Belgian endive chicons of variety Takine: forcing at 21 °C versus 11 °C for three weeks

Chicons of the Belgian endive (Cichorium intybus) variety Takine were produced by forcing roots in darkness for three weeks at about 21 °C or 11 °C, and their inner leaves were extracted in mildly acidified water. Bitterness in chicory is due mainly to sesquiterpene lactones, including lactucin, 8-deoxylactucin and lactucopicrin. These are present free, as 15-glycosides and as 15-oxalyl esters.

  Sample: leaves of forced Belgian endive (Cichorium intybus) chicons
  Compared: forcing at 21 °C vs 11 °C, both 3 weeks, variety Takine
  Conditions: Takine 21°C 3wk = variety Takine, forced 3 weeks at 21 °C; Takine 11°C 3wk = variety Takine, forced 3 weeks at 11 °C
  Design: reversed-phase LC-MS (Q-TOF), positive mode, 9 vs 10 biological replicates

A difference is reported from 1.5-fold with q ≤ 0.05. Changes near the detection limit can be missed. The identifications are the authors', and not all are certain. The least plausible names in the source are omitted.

Of 16 compounds tested, 9 were higher and 3 lower in “Takine 21°C 3wk” than in “Takine 11°C 3wk”.

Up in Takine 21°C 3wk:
{"metabolite": "1,3-Dicaffeoylquinic acid", "fold": "20×", "q": "4e-09"}
{"metabolite": "Lactucin 15-oxalate", "fold": "7.4×", "q": "4e-09"}
{"metabolite": "11,13-Dihydrolactucopicrin 15-oxalate", "fold": "6.3×", "q": "2e-07"}
{"metabolite": "Lactucopicrin", "fold": "5.3×", "q": "3e-05"}
{"metabolite": "8-Deoxylactucin 15-oxalate", "fold": "4.8×", "q": "2e-07"}
{"metabolite": "Lactucin", "fold": "4.2×", "q": "2e-07"}
{"metabolite": "8-Deoxylactucin", "fold": "3×", "q": "1e-05"}
{"metabolite": "11,13-Dihydro-8-deoxylactucin 15-oxalate", "fold": "2×", "q": "6e-05"}
{"metabolite": "11,13-Dihydrolactucin 15-oxalate", "fold": "1.9×", "q": "9e-05"}

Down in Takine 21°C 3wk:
{"compound": "8-Deoxylactucin 15-glycoside", "fold": "4.8×", "q": "1e-06"}
{"compound": "Tryptophan", "fold": "2.2×", "q": 0.0003}
{"compound": "11,13-Dihydro-8-deoxylactucin 15-glycoside", "fold": "2.1×", "q": "4e-06"}

Warm forcing raises the free lactones lactucin, 8-deoxylactucin and lactucopicrin and five lactone 15-oxalates in this variety, several of them more than fourfold. Two lactone 15-glycosides and tryptophan fall. The dicaffeoylquinic acid shows the largest increase, though which positional isomer it is remains tentative.